== PC 44:12 ==

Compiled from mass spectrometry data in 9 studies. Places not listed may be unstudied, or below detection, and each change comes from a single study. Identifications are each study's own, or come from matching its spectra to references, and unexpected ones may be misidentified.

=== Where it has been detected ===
- copepodite (Calanus helgolandicus with Calanus finmarchicus) | 1 study
- intestinal contents (Cyprinus carpio) | 1 study
- larva (Danio rerio) | 1 study
- liver (Eleutheronema tetradactylum) | 1 study
- cultured cells (Emiliania huxleyi) | 1 study
- gastrocnemius muscle (Mus musculus) | 1 study
- cerebral cortex (Mus musculus) | 1 study
- ovary (Mytilus edulis) | 1 study
- testis (Mytilus edulis) | 1 study
- intestine (Seriola dumerili) | 1 study

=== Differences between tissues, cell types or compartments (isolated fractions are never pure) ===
- ovary vs testis [Mytilus edulis]: 4.5x higher (n=43)